Hepatocyte lipid droplet phospholipids in fasted versus fed ATGL-knockout mice

Adipose triglyceride lipase (ATGL) catalyses the first step in breaking down stored triacylglycerol, and mice lacking it accumulate triacylglycerol in many tissues, including the liver. Male ATGL-knockout C57BL/6 mice were fed lab chow or fasted for 14 h before sacrifice. Hepatocytes were then isolated, and their lipid droplets were purified by flotation. Phospholipid species in the droplet lipid extracts were measured by reversed-phase LC-MS in positive ion mode.

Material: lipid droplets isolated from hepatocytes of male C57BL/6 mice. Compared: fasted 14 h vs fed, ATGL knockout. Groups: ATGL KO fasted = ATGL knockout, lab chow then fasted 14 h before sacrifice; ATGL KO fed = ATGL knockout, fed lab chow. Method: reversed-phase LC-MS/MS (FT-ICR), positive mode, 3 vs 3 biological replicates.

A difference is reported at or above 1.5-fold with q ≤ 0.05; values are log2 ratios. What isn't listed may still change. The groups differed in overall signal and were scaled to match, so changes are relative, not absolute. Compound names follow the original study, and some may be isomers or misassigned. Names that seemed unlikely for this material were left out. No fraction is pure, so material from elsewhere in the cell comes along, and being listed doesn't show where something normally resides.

Of 54 compounds compared, none was higher and 8 lower in “ATGL KO fasted” than in “ATGL KO fed”.

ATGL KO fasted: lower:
* LPC 20:2 | -2.2, 3/3 agree
* LPC 20:3 | -1.8, 3/3 agree
* PC 38:2 | -1.8, 3/3 agree
* PC 40:4 | -1.2, 3/3 agree
* PC 38:3 | -1.2, 3/3 agree
* PC 32:0 | -0.8, 3/3 agree
* PC 36:6 | -0.8, 3/3 agree
* PC 36:2 | -0.6, 3/3 agree

Fasting lowers a small set of species, mostly phosphatidylcholines such as PC 38:2, PC 40:4 and PC 38:3, together with two minor lysophosphatidylcholines. A similar shift appears in fasted wild-type mice, so it reflects fasting more than the knockout. The lysophosphatidylcholines with the largest folds are among the weakest signals in the data.